# N6,N6-Dimethyllysine

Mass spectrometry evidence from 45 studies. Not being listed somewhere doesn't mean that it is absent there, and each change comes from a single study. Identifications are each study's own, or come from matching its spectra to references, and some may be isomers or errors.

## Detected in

blood plasma (Homo sapiens); 10 studies
blood serum (Homo sapiens); 5 studies
feces (Homo sapiens); 5 studies
blood serum (Mus musculus); 5 studies
liver (Mus musculus); 4 studies
urine (Homo sapiens); 3 studies
leaf (Amaranthus caudatus); 1 study
seed (Amaranthus caudatus); 1 study
leaf (Amaranthus cruentus); 1 study
seed (Amaranthus cruentus); 1 study
leaf (Amaranthus hypochondriacus); 1 study
seed (Amaranthus hypochondriacus); 1 study
taproot (Beta vulgaris); 1 study
colostrum (Homo sapiens); 1 study
patient-derived xenograft tumor (Homo sapiens with Mus musculus); 1 study
breast tumor (Homo sapiens); 1 study
leukocytes (Homo sapiens); 1 study
pancreas (Homo sapiens); 1 study
MSIE cells (Mus musculus); 1 study
gastrocnemius muscle (Mus musculus); 1 study
blood plasma (Mus musculus); 1 study
NIH-3T3 cells (Mus musculus); 1 study
lens (Mus musculus); 1 study
skeletal muscle (Mus musculus); 1 study
placenta (Mus musculus); 1 study
fetal serum (Mus musculus); 1 study
quadriceps muscle (Mus musculus); 1 study
brain (Mus musculus); 1 study
feces (Mus musculus); 1 study
cecal content (Rattus norvegicus); 1 study
blood serum (Rattus norvegicus); 1 study
blood serum (Sus scrofa); 1 study
cecal content (Sus scrofa); 1 study
feces (Trachemys scripta elegans); 1 study

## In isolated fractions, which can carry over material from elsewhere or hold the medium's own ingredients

gastric cancer organoids, culture medium (Homo sapiens); 1 study
MSIE cells, culture medium (Mus musculus); 1 study

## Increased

liver of adult male C57BL/6J mice | high-fat diet vs standard diet, NQO1 transgenic | 1.6x (n=5)
mature grains of Amaranthus caudatus | cultivar Emerald Tassels vs Coral Fountain | 3.1x (n=3)

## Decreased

urine (spot and 24-h) of adults in an inpatient feeding trial | ultra-processed diet vs unprocessed diet (2 weeks each, crossover) | 1.7x (n=20)